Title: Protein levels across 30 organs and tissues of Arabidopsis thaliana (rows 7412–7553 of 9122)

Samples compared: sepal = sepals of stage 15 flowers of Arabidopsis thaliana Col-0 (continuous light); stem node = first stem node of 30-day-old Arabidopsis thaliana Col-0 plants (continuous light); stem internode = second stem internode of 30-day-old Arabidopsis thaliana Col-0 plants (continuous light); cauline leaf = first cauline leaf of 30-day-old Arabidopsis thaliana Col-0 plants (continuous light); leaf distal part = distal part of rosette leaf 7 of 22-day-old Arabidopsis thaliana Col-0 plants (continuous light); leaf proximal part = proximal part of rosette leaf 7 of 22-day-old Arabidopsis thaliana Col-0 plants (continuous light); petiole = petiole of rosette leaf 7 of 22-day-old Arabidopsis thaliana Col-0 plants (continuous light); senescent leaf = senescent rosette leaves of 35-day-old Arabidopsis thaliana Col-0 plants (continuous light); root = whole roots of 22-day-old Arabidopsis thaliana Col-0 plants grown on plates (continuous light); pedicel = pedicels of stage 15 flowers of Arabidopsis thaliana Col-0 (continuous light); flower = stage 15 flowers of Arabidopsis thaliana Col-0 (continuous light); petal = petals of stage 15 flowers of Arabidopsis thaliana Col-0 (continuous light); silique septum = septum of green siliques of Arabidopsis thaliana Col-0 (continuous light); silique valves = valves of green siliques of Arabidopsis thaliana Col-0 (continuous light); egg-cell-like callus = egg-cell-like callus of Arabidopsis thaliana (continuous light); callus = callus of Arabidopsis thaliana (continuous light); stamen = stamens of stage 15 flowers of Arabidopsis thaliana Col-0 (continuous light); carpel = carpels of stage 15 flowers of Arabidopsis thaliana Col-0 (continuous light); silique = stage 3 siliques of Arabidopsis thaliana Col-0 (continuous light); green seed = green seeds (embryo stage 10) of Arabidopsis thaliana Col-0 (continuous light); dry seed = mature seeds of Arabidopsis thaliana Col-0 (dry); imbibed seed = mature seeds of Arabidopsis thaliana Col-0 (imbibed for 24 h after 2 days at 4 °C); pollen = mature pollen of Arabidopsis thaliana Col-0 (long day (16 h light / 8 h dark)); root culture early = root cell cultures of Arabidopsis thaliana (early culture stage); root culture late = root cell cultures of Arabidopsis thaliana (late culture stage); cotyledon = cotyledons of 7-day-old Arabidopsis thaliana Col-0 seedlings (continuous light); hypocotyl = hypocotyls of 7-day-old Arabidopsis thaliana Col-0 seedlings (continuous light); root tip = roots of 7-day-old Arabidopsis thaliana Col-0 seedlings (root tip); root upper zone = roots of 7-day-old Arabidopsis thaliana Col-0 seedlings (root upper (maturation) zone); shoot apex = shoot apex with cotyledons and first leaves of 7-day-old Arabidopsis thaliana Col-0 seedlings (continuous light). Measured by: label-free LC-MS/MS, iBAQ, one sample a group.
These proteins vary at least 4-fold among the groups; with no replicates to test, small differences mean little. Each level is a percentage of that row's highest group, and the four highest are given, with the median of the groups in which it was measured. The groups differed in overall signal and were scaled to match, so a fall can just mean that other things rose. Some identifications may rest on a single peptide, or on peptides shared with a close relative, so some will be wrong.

symbol,protein,levels
At5g38990,Probable receptor-like protein kinase At5g38990,"cauline leaf (100), leaf distal part (91), leaf proximal part (86), stem internode (64), median of 30 (21)"
At2g25270,Uncharacterized protein At2g25270,"root culture late (100), root culture early (68), callus (63), egg-cell-like callus (63), median of 30 (15)"
GLCNAC1PUT2,UDP-N-acetylglucosamine diphosphorylase 2,"stem internode (100), stem node (95), root culture early (94), pollen (63), median of 30 (24)"
At4g36840,Uncharacterized protein At4g36840,"silique valves (100), stem internode (62), shoot apex (39), stem node (26), median of 14 (10)"
At5g26330,At5g26330,"stem internode (100), stem node (93), senescent leaf (38), silique valves (28), median of 24 (14)"
NANMT1,Nicotinate N-methyltransferase 1,"stamen (100), pedicel (100), carpel (70), flower (63), median of 28 (3)"
CYP71B23,Cytochrome P450 71B23,"senescent leaf (100), cauline leaf (53), root (37), root upper zone (24), median of 29 (7)"
At1g61255,Uncharacterized protein,"silique (100), root culture early (14), pedicel (9), green seed (6), median of 13 (2)"
At1g71350,At1g71350,"pollen (100), root culture early (43), imbibed seed (40), dry seed (37), median of 30 (22)"
At3g49140,Uncharacterized protein At3g49140,"shoot apex (100), cotyledon (91), leaf distal part (64), leaf proximal part (50), median of 30 (12)"
TRN2,Protein TORNADO 2,"egg-cell-like callus (100), stem node (74), silique (64), stem internode (61), median of 27 (23)"
At1g60690,Probable aldo-keto reductase 3,"imbibed seed (100), dry seed (66), cauline leaf (58), cotyledon (41), median of 30 (14)"
AAO3,Abscisic-aldehyde oxidase,"silique valves (100), silique septum (59), senescent leaf (52), imbibed seed (44), median of 30 (15)"
At3g26085,CAAX amino terminal protease family protein,"cotyledon (100), shoot apex (57), leaf distal part (45), leaf proximal part (43), median of 29 (12)"
CLASP,CLIP-associated protein,"stem internode (100), stem node (95), pedicel (81), green seed (75), median of 30 (48)"
CP1,Calcium-binding protein CP1,"root tip (100), sepal (53), root culture early (49), root upper zone (38), median of 29 (12)"
MSRB6,Peptide methionine sulfoxide reductase B6,"green seed (100), cotyledon (63), shoot apex (33), leaf distal part (30), median of 23 (2)"
At5g58190,YTH domain-containing family protein,"pollen (100), green seed (96), dry seed (86), imbibed seed (83), median of 30 (27)"
BBR,E3 ubiquitin ligase BIG BROTHER-related,"root culture early (100), imbibed seed (83), root tip (60), dry seed (41), median of 30 (19)"
MUCI21,Xylan glycosyltransferase MUCI21,"senescent leaf (100), sepal (79), petal (72), flower (58), median of 22 (2)"
GLY1,"Glycerol-3-phosphate dehydrogenase [NAD(+)] 2, chloroplastic","cauline leaf (100), leaf proximal part (87), leaf distal part (61), cotyledon (59), median of 30 (20)"
NPF3.1,Protein NRT1/ PTR FAMILY 3.1,"sepal (100), petal (19), silique valves (19), silique septum (10), median of 22 (2)"
At1g15200,Pinin/SDK/MemA protein domain-containing protein,"egg-cell-like callus (100), root culture late (88), green seed (83), root culture early (75), median of 30 (36)"
At3g16565,Threonyl and alanyl tRNA synthetase second additional domain-containing protein,"senescent leaf (100), petiole (43), root upper zone (43), callus (42), median of 30 (21)"
At3g30247,ECA1 gametogenesis family protein (DUF784),"carpel (100), flower (43), silique (33), silique septum (6), median of 13 (2)"
HIPP05,Heavy metal-associated isoprenylated plant protein 5,"silique septum (100), silique valves (81), dry seed (61), imbibed seed (49), median of 30 (8)"
ALA1,Phospholipid-transporting ATPase 1,"senescent leaf (100), pollen (73), leaf proximal part (57), root upper zone (47), median of 30 (23)"
GATA25,GATA transcription factor 25,"egg-cell-like callus (100), callus (82), carpel (58), silique (44), median of 28 (22)"
At3g53100,GDSL esterase/lipase At3g53100,"stem node (100), hypocotyl (85), root (77), root upper zone (75), median of 22 (13)"
At1g06840,Probable LRR receptor-like serine/threonine-protein kinase At1g06840,"callus (100), root culture late (99), petal (70), egg-cell-like callus (67), median of 30 (21)"
BAG3,BAG family molecular chaperone regulator 3,"stem internode (100), stem node (81), green seed (51), root tip (34), median of 30 (15)"
RNR2A,Ribonucleoside-diphosphate reductase small chain A,"root culture early (100), cotyledon (61), root culture late (48), egg-cell-like callus (46), median of 30 (12)"
At1g33230,TMPIT-like protein,"dry seed (100), imbibed seed (68), root culture late (38), pollen (28), median of 30 (12)"
WSD2,Wax ester synthase/diacylglycerol acyltransferase 2,"pedicel (100), silique (79), carpel (11), root (4), median of 22 (<1)"
ARI13,Probable E3 ubiquitin-protein ligase ARI13,"root culture early (100), root culture late (32), egg-cell-like callus (18), pollen (6), median of 27 (<1)"
PILS5,Protein PIN-LIKES 5,"root upper zone (100), root (95), root tip (67), stamen (33), median of 25 (3)"
PUX3,Plant UBX domain-containing protein 3,"stem node (100), root (75), hypocotyl (74), silique septum (73), median of 30 (40)"
At1g73240,Nucleoporin protein Ndc1-Nup protein,"root culture early (100), root culture late (75), egg-cell-like callus (73), callus (61), median of 30 (23)"
At3g59630,2-(3-amino-3-carboxypropyl)histidine synthase subunit 2,"root culture early (100), cotyledon (88), root culture late (44), egg-cell-like callus (41), median of 30 (19)"
SOT11,Cytosolic sulfotransferase 11,"leaf distal part (100), cotyledon (99), cauline leaf (93), leaf proximal part (87), median of 29 (18)"
ASG2,Protein ALTERED SEED GERMINATION 2,"imbibed seed (100), dry seed (63), root culture early (56), pollen (54), median of 30 (20)"
At1g17130,Splicing factor YJU2,"root culture early (100), root culture late (47), imbibed seed (33), dry seed (30), median of 30 (13)"
At2g44230,At2g44230/F4I1.4,"cotyledon (100), leaf proximal part (99), leaf distal part (90), hypocotyl (54), median of 29 (16)"
At2g12462,Sterile alpha motif (SAM) domain protein,"pollen (100), leaf proximal part (64), stem internode (63), pedicel (45), median of 18 (10)"
MTN2,5'-methylthioadenosine/S-adenosylhomocysteine nucleosidase,"pollen (100), root (52), stamen (52), root upper zone (48), median of 30 (21)"
TOL6,TOM1-like protein 6,"silique valves (100), dry seed (100), imbibed seed (85), silique septum (75), median of 30 (35)"
TTG1,Protein TRANSPARENT TESTA GLABRA 1,"silique valves (100), cotyledon (98), leaf proximal part (91), carpel (88), median of 30 (65)"
At1g19170,(thale cress) hypothetical protein,"stem internode (100), stem node (81), root upper zone (41), pollen (40), median of 30 (7)"
GT17,Probable xyloglucan galactosyltransferase GT17,"green seed (100), silique (17), pedicel (12), petiole (9), median of 23 (3)"
At5g37540,Peptidase A1 domain-containing protein,"root culture late (100), silique septum (58), callus (37), petal (26), median of 24 (8)"
GPAT5,Glycerol-3-phosphate acyltransferase 5,"stamen (100), root upper zone (11), flower (10), root (9), median of 27 (2)"
At5g28237,Tryptophan synthase,"sepal (100), silique valves (78), flower (40), pedicel (37), median of 27 (2)"
At3g22860,Eukaryotic translation initiation factor 3 subunit C,"callus (100), cauline leaf (89), silique (81), root upper zone (79), median of 30 (34)"
SOT8,Cytosolic sulfotransferase 8,"root tip (100), root (91), root upper zone (63), hypocotyl (8), median of 26 (1)"
TRO,Protein TRAUCO,"root upper zone (100), pollen (84), root culture early (61), senescent leaf (47), median of 30 (10)"
At5g49930,Uncharacterized protein At5g49930,"imbibed seed (100), egg-cell-like callus (89), pollen (85), dry seed (82), median of 30 (30)"
At5g05220,AT5g05220/K18I23_2,"dry seed (100), imbibed seed (25), root upper zone (1), sepal (<1), median of 6 (<1)"
UGT76C5,UDP-glycosyltransferase 76C5,"hypocotyl (100), cotyledon (75), root upper zone (61), root tip (57), median of 27 (2)"
At3g01060,Lysine-tRNA ligase,"cotyledon (100), leaf proximal part (100), leaf distal part (72), cauline leaf (65), median of 29 (9)"
APT2,Adenine phosphoribosyltransferase 2,"silique septum (100), petiole (95), sepal (46), leaf distal part (44), median of 29 (14)"
At3g21360,Clavaminate synthase-like protein At3g21360,"silique valves (100), dry seed (92), sepal (85), cauline leaf (83), median of 30 (26)"
At1g03210,Uncharacterized protein,"green seed (100), imbibed seed (77), root upper zone (70), dry seed (64), median of 30 (12)"
At1g71170,"Probable 3-hydroxyisobutyrate dehydrogenase-like 2, mitochondrial","green seed (100), imbibed seed (95), dry seed (59), silique valves (52), median of 30 (17)"
At1g22850,(thale cress) hypothetical protein,"cotyledon (100), cauline leaf (69), leaf distal part (63), shoot apex (56), median of 27 (7)"
At3g09100,mRNA guanylyltransferase,"egg-cell-like callus (100), callus (70), root culture late (62), carpel (50), median of 30 (22)"
MPK9,Mitogen-activated protein kinase 9,"pollen (100), stamen (29), egg-cell-like callus (20), petal (17), median of 30 (8)"
ELM1,Mitochondrial fission protein ELM1,"pollen (100), imbibed seed (100), silique valves (77), root tip (49), median of 30 (35)"
PNC1,Peroxisomal adenine nucleotide carrier 1,"silique septum (100), stamen (48), green seed (47), root culture late (41), median of 30 (24)"
At1g11090,(thale cress) hypothetical protein,"silique valves (100), green seed (71), stem internode (66), stem node (55), median of 30 (24)"
At4g03130,BRCT domain-containing DNA repair protein,"cotyledon (100), leaf proximal part (73), petiole (38), silique valves (31), median of 19 (10)"
At1g71690,Uncharacterized protein,"green seed (100), carpel (48), silique (32), flower (19), median of 27 (2)"
At1g29030,Apoptosis inhibitory protein 5 (API5),"pollen (100), imbibed seed (75), egg-cell-like callus (58), root upper zone (56), median of 30 (26)"
At4g33740,Myb-like protein X,"green seed (100), root (81), cotyledon (65), shoot apex (61), median of 30 (33)"
PCR11,Protein PLANT CADMIUM RESISTANCE 11,"senescent leaf (100), root upper zone (17), root (8), leaf distal part (5), median of 6 (5)"
NUP50B,Nuclear pore complex protein NUP50B,"root culture late (100), root culture early (96), green seed (73), callus (72), median of 30 (30)"
PDLP1,Plasmodesmata-located protein 1,"imbibed seed (100), egg-cell-like callus (69), silique valves (58), silique septum (55), median of 29 (7)"
At2g19340,Uncharacterized protein At2g19340,"pollen (100), green seed (79), senescent leaf (59), root tip (46), median of 29 (20)"
RABH1A,Ras-related protein RABH1a,"pollen (100), root culture early (15), egg-cell-like callus (11), stamen (7), median of 14 (2)"
At1g26520,CobW C-terminal domain-containing protein,"petiole (100), shoot apex (95), root culture late (72), root culture early (55), median of 30 (16)"
At1g06200,Peptidase S24/S26A/S26B/S26C family protein,"root culture early (100), root tip (61), root culture late (55), root upper zone (52), median of 30 (17)"
At5g01460,LIMR family protein At5g01460,"pollen (100), root culture early (67), stem internode (65), stem node (47), median of 30 (23)"
PER66,Peroxidase 66,"pedicel (100), hypocotyl (79), silique septum (71), root tip (67), median of 29 (23)"
PAM71,"Protein PAM71, chloroplastic","leaf proximal part (100), cauline leaf (66), silique valves (36), cotyledon (34), median of 27 (6)"
CRWN2,Protein CROWDED NUCLEI 2,"silique valves (100), stem internode (85), hypocotyl (84), carpel (72), median of 30 (19)"
At5g35735,Cytochrome b561 and DOMON domain-containing protein At5g35735,"senescent leaf (100), root culture late (97), cotyledon (68), root culture early (55), median of 28 (27)"
At4g12230,Maspardin,"imbibed seed (100), green seed (90), dry seed (88), silique valves (77), median of 30 (31)"
SEI1,Seipin-1,"imbibed seed (100), dry seed (66), cauline leaf (31), cotyledon (31), median of 27 (3)"
MEX1,"Maltose excess protein 1, chloroplastic","silique valves (100), cauline leaf (96), sepal (80), senescent leaf (59), median of 30 (23)"
GBF1,G-box-binding factor 1,"egg-cell-like callus (100), petal (99), shoot apex (93), cauline leaf (80), median of 30 (57)"
NDB1,"External alternative NAD(P)H-ubiquinone oxidoreductase B1, mitochondrial","cauline leaf (100), senescent leaf (87), leaf proximal part (87), cotyledon (82), median of 30 (53)"
At3g20800,Cell differentiation protein RCD1 homolog,"dry seed (100), root culture late (76), pollen (73), egg-cell-like callus (71), median of 30 (32)"
SWEET15,Bidirectional sugar transporter SWEET15,"green seed (100), imbibed seed (2), petal (2), dry seed (2), median of 11 (<1)"
UBC23,Probable ubiquitin-conjugating enzyme E2 23,"pollen (100), root tip (27), stamen (24), root upper zone (22), median of 30 (12)"
OFUT15,O-fucosyltransferase 15,"green seed (100), dry seed (72), root tip (62), silique (61), median of 30 (37)"
UPL3,E3 ubiquitin-protein ligase UPL3,"callus (100), shoot apex (83), green seed (76), sepal (73), median of 30 (45)"
At5g35680,Eukaryotic translation initiation factor 4C,"pollen (100), root culture early (37), silique (33), silique septum (32), median of 25 (10)"
ABCG22,ABC transporter G family member 22,"cauline leaf (100), sepal (51), leaf distal part (34), silique valves (33), median of 27 (6)"
At1g18180,3-oxo-5-alpha-steroid 4-dehydrogenase (DUF1295),"pollen (100), imbibed seed (42), silique valves (37), stamen (33), median of 30 (19)"
AT5G47620,,"pollen (100), shoot apex (33), stamen (13), stem node (8), median of 29 (3)"
At1g20760,Uncharacterized protein At1g20760,"pollen (100), stem node (61), stem internode (58), root upper zone (55), median of 30 (38)"
RH18,DEAD-box ATP-dependent RNA helicase 18,"root culture early (100), root culture late (54), egg-cell-like callus (35), callus (27), median of 30 (8)"
AT5G17270,,"root culture early (100), root culture late (39), pollen (36), root tip (28), median of 30 (11)"
ESP1,,"callus (100), root culture early (96), silique septum (73), root culture late (71), median of 30 (37)"
SQE3,Squalene epoxidase 3,"stamen (100), silique valves (86), petal (65), green seed (49), median of 30 (16)"
MAD2,Mitotic spindle checkpoint protein MAD2,"root culture early (100), root tip (40), imbibed seed (39), root upper zone (29), median of 25 (6)"
At5g44710,Small ribosomal subunit protein mS33,"silique (100), carpel (87), pedicel (58), root tip (36), median of 29 (13)"
MAPDA,N6-mAMP deaminase,"cotyledon (100), imbibed seed (65), shoot apex (54), sepal (51), median of 30 (21)"
APUM4,Pumilio homolog 4,"pollen (100), root upper zone (56), root culture early (34), leaf proximal part (32), median of 30 (10)"
MFDX1,"Adrenodoxin-like protein 1, mitochondrial","pollen (100), stamen (50), cotyledon (46), carpel (37), median of 30 (23)"
At3g16350,MYB transcription factor,"root (100), root tip (100), cotyledon (49), dry seed (13), median of 25 (3)"
AT5G50310,,"root culture early (100), root tip (81), root upper zone (64), shoot apex (53), median of 30 (32)"
KIN14M,Kinesin-like protein KIN-14M,"root upper zone (100), stem internode (49), stem node (44), silique (44), median of 30 (17)"
At1g63310,Uncharacterized protein At1g63310,"stem internode (100), stem node (78), silique septum (64), root (46), median of 26 (9)"
AT5G50650,,"pollen (100), stamen (35), leaf proximal part (28), root tip (22), median of 30 (11)"
At1g50575,(thale cress) hypothetical protein,"leaf distal part (100), shoot apex (95), cotyledon (89), leaf proximal part (68), median of 29 (22)"
At5g42720,"Beta-1,3-glucanase-like protein","silique septum (100), stem node (74), green seed (73), root (73), median of 29 (39)"
MAG5,Protein transport protein SEC16A homolog,"imbibed seed (100), dry seed (68), green seed (60), root (54), median of 30 (34)"
At4g16563,Probable aspartyl protease At4g16563,"callus (100), green seed (76), egg-cell-like callus (34), dry seed (28), median of 28 (4)"
GAUT5,Probable galacturonosyltransferase 5,"pollen (100), stamen (14), petal (4), flower (4), median of 30 (2)"
MORF3,"Multiple organellar RNA editing factor 3, mitochondrial","egg-cell-like callus (100), callus (42), root culture early (40), carpel (38), median of 29 (7)"
CP2,2-oxoglutarate and iron-dependent oxygenase domain-containing protein CP2,"root culture early (100), egg-cell-like callus (65), carpel (64), root culture late (60), median of 30 (19)"
WAT1,Protein WALLS ARE THIN 1,"pedicel (100), stem internode (52), root (46), root upper zone (45), median of 25 (12)"
At5g16870,peptidyl-tRNA hydrolase,"root culture late (100), root culture early (95), leaf distal part (82), petiole (81), median of 30 (41)"
CCB4,"Protein COFACTOR ASSEMBLY OF COMPLEX C SUBUNIT B CCB4, chloroplastic","cauline leaf (100), cotyledon (85), shoot apex (71), leaf proximal part (65), median of 28 (12)"
At4g27640,AT4G27640 protein,"leaf proximal part (100), root culture early (98), root tip (96), shoot apex (89), median of 30 (61)"
At5g43720,rRNA-processing protein EFG1,"root culture early (100), root culture late (40), callus (28), root tip (25), median of 30 (6)"
At2g40070,AT2G40070 protein,"imbibed seed (100), root culture early (12), carpel (9), flower (9), median of 27 (4)"
At3g60360,Probable U3 small nucleolar RNA-associated protein 11,"root culture early (100), root culture late (65), carpel (45), callus (30), median of 28 (5)"
KIN7F,Kinesin-like protein KIN-7F,"dry seed (100), root tip (5), shoot apex (4), hypocotyl (3), median of 21 (<1)"
RPN2B,26S proteasome non-ATPase regulatory subunit 1 homolog B,"root culture early (100), dry seed (84), root tip (82), root culture late (81), median of 30 (38)"
At2g37050,Putative receptor-like protein kinase,"silique septum (100), senescent leaf (72), root culture late (56), callus (55), median of 30 (35)"
LWD1,WD repeat-containing protein LWD1,"egg-cell-like callus (100), carpel (60), flower (56), root culture late (56), median of 30 (37)"
At2g46230,At2g46230/T3F17.12,"root culture early (100), egg-cell-like callus (53), root tip (47), root culture late (44), median of 29 (12)"
At5g48440,FAD-dependent oxidoreductase domain-containing protein 1,"silique valves (100), cauline leaf (90), senescent leaf (81), leaf distal part (80), median of 30 (49)"
ALDH22A1,Aldehyde dehydrogenase 22A1,"root tip (100), root upper zone (95), root culture early (93), green seed (93), median of 30 (49)"
XTH28,Probable xyloglucan endotransglucosylase/hydrolase protein 28,"cotyledon (100), leaf distal part (89), shoot apex (73), petiole (56), median of 28 (3)"
At1g03620,At1g03620,"pollen (100), stamen (6), flower (2), petal (2), median of 15 (<1)"
RPL13AC,Large ribosomal subunit protein uL13x,"pollen (100), cotyledon (52), pedicel (41), carpel (38), median of 30 (14)"
PP2C38,Probable protein phosphatase 2C 38,"pollen (100), stamen (35), petal (10), hypocotyl (8), median of 26 (2)"
At1g15480,"Pentatricopeptide repeat-containing protein At1g15480, mitochondrial","egg-cell-like callus (100), root culture early (71), callus (59), root culture late (53), median of 30 (18)"
IQD10,Protein IQ-DOMAIN 10,"stem internode (100), stem node (61), egg-cell-like callus (3), silique septum (3), median of 19 (1)"
IBR5,Protein-tyrosine-phosphatase IBR5,"egg-cell-like callus (100), silique septum (93), carpel (85), pedicel (82), median of 30 (47)"